== Rhoifolin ==

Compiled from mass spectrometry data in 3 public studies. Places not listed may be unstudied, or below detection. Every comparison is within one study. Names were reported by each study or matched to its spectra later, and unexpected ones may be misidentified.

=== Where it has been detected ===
• fruit pith (Citrus reticulata): 1 study
• whole plant (Spirodela polyrhiza): 1 study

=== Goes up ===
• leaves of Ficus deltoidea plants; divergent bilobata accession vs typical var. bilobata, both from Kuala Terengganu: 12x (n=6)

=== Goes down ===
• leaves of Ficus deltoidea plants; var. angustifolia vs var. deltoidea, both from Kuala Terengganu: 320x (n=4)
• leaves of Ficus deltoidea plants; var. trengganuensis vs var. deltoidea, both from Kuala Terengganu: 32x (n=6)
• leaves of Ficus deltoidea plants; var. bilobata vs var. deltoidea, both from Kuala Terengganu: 410x (n=6)
• leaves of Ficus deltoidea plants; var. angustifolia vs var. deltoidea, both from Batu Pahat: 33x (n=6)
• leaves of Ficus deltoidea plants; var. trengganuensis vs var. deltoidea, both from Batu Pahat: 65x (n=5)